**PC P-34:0**

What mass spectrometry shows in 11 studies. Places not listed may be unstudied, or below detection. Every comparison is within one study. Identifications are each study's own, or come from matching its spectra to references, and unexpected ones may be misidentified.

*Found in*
  liver (Canis lupus familiaris) — 1 study
  skeletal muscle (Homo sapiens) — 1 study
  heart left ventricle (Homo sapiens) — 1 study
  blood serum (Homo sapiens) — 1 study
  breast milk (Homo sapiens) — 1 study
  blood plasma (Homo sapiens) — 1 study
  gastrocnemius muscle (Mus musculus) — 1 study
  BV-2 cells (Mus musculus) — 1 study
  heart (Mus musculus) — 1 study
  liver (Mus musculus) — 1 study
  alveolar macrophages (Mus musculus) — 1 study